His-Ala

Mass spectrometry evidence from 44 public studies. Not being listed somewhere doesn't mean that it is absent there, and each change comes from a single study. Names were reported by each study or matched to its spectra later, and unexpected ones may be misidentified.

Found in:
- liver (Mus musculus) [5 studies]
- feces (Mus musculus) [4 studies]
- feces (Homo sapiens) [3 studies]
- blood serum (Homo sapiens) [2 studies]
- intestinal contents (Larimichthys crocea) [2 studies]
- cecal contents (Mus musculus) [2 studies]
- whole body (Anopheles coluzzii with Plasmodium falciparum) [1 study]
- jejunal contents (Bos taurus) [1 study]
- hindgut (Cyprinus carpio) [1 study]
- hindgut (Cyprinus carpio with Aeromonas hydrophila) [1 study]
- intestinal contents (Cyprinus carpio) [1 study]
- feces (Felis catus) [1 study]
- cecal contents (Gallus gallus) [1 study]
- jejunal contents (Gallus gallus) [1 study]
- cultured cells (Hannaella zeae) [1 study]
- HEK293 cells (Homo sapiens) [1 study]
- colostrum (Homo sapiens) [1 study]
- AGS cells (Homo sapiens) [1 study]
- saliva (Homo sapiens) [1 study]
- sputum (Homo sapiens) [1 study]
- skin (Homo sapiens) [1 study]
- leukocytes (Homo sapiens) [1 study]
- tumor-associated macrophages (Mus musculus) [1 study]
- intestine (Mus musculus) [1 study]
- intestinal contents (Mus musculus) [1 study]
- intestinal contents (Mus musculus with Escherichia coli) [1 study]
- stomach (Mus musculus) [1 study]
- placenta (Mus musculus) [1 study]
- heart (Mus musculus) [1 study]
- longissimus dorsi muscle (Oryctolagus cuniculus) [1 study]
- cultured cells (Saccharomyces cerevisiae) [1 study]
- supragingival dental plaque (microbial community with Homo sapiens) [1 study]

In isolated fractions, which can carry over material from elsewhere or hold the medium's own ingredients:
- cell suspension culture, soluble fraction (Arabidopsis thaliana) [1 study]
- cultured cells, culture medium (Enterococcus faecium) [1 study]
- cultured cells, culture medium (Limosilactobacillus fermentum) [1 study]
- cultured cells, extracellular vesicles (Shewanella oneidensis) [1 study]

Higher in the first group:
- estrogen-only hormone therapy vs no hormone use — serum of postmenopausal women — 1.6× (n=332)
- estrogen plus progestin hormone therapy vs no hormone use — serum of postmenopausal women — 1.5× (n=337)

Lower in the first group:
- acute wound edge day 7 vs unwounded skin — skin biopsies from the lower leg of older human adults — 2.4× (n=13)
- chronic venous ulcer edge vs unwounded skin — skin biopsies from the lower leg of older human adults — 2× (n=9)